**Leaf metabolite changes in resistant potato cultivar Ziyun No.1 96 hours after Phytophthora infestans inoculation**

Leaves of the late-blight-resistant potato (Solanum tuberosum) cultivar Ziyun No.1 were compared 96 hours after spray inoculation with Phytophthora infestans zoospores against leaves taken before inoculation. In this incompatible interaction the plant restricts pathogen growth. Metabolites were surveyed by untargeted reverse-phase liquid chromatography-mass spectrometry.

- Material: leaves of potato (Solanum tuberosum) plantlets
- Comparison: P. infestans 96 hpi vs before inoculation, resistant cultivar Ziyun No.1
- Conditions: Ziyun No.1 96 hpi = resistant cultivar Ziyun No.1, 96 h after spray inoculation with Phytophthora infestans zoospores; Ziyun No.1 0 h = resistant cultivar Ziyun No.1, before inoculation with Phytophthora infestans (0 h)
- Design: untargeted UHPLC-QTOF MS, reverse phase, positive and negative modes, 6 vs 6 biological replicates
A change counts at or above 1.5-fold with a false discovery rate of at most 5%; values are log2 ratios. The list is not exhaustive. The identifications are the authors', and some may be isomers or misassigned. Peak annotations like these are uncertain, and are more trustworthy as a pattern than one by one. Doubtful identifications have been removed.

Of 66 compounds compared, 14 were higher and 10 lower in “Ziyun No.1 96 hpi” than in “Ziyun No.1 0 h”.

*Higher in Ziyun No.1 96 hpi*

| Molecule | Log2 fold change |
| --- | --- |
| N-trans-Feruloyloctopamine | +3.8 |
| Indole-3-acetyl-aspartic acid | +3.4 |
| 1-O-p-Coumaroyl-beta-D-glucose | +2.4 |
| MG 18:1 | +2.1 |
| MG 16:0 | +2.1 |
| 2-Isopropylmalic acid | +1.8 |
| Feruloyl hexose | +1.5 |
| Glyceric acid | +1.4 |
| LPC 18:0 | +1.3 |
| Sucrose | +1.2 |
| Glu-Ala | +1.0 |
| 9-HOTrE | +1.0 |
| MG 18:3 | +0.8 |
| GMP | +0.7 |

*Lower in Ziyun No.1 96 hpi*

| Metabolite | Log2 fold change |
| --- | --- |
| GDP | -2.0 |
| Proline | -1.4 |
| Quinic acid | -1.2 |
| Glutathione disulfide | -1.1 |
| Aspartic acid | -1.1 |
| Phenylalanine | -1.0 |
| Asn-Ile | -0.8 |
| UDP-galactose | -0.8 |
| Glycerophosphocholine | -0.8 |
| Asp-Phe | -0.6 |

N-trans-feruloyloctopamine, a hydroxycinnamic acid amide of the kind associated with cell wall reinforcement against pathogens, shows the largest rise. Indole-3-acetyl-aspartic acid and the phenylpropanoid conjugates 1-O-p-coumaroyl-beta-D-glucose and feruloyl hexose also increase. GDP, proline and quinic acid decrease.